Title: Metabolites annotated in mouse cerebral cortex by positive-mode reverse-phase LC-MS

Cortex from mice treated with quinpirole, a dopamine D2/D3 agonist used to induce compulsive-like checking behaviour as a model of obsessive-compulsive disorder, was pooled in this list with cortex from control mice. Extracts were run by untargeted reverse-phase LC-MS in positive ion mode and annotated by library matching. Only names are reported, not amounts.

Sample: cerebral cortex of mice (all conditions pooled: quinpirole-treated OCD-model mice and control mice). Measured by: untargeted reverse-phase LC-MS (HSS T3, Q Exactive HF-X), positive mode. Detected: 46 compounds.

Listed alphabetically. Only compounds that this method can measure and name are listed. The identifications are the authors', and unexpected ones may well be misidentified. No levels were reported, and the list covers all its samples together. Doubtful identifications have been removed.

* 1-Methyladenosine
* 1-Methylhistamine
* 2-Methylbutyrylcarnitine
* 4-Guanidinobutanoic acid
* 5'-Methylthioadenosine
* Acetylcholine
* Adenine
* Arginine
* Aspartic acid
* CAR 14:0
* CAR 16:0
* CAR 18:0
* CAR 18:1
* CAR 2:0
* CAR 3:0
* CAR 4:0
* Carnitine
* Carnosine
* CMP
* Creatine
* Cytidine
* Cytosine
* GABA
* Glutamic acid
* Glycerophosphocholine
* Guanine
* Histidine
* Homocarnosine
* Isoleucine
* LPE 20:4
* LPE 22:4
* LPE 22:6
* LPE P-16:0
* Methionine
* N-Acetylhistidine
* Nicotinamide
* Pantothenic acid
* Proline
* Pyroglutamic acid
* S-Adenosylhomocysteine
* Serine
* Spermine
* Sphinganine
* Sphingosine
* Uracil
* Valine

Several annotations are characteristic of nervous tissue, including the neurotransmitters GABA, glutamic acid and acetylcholine, and the dipeptide homocarnosine, which is found mainly in brain. A series of acylcarnitines from CAR 2:0 to CAR 18:1 and free carnitine reflect fatty-acid handling by mitochondria. Creatine and the polyamine spermine are also present.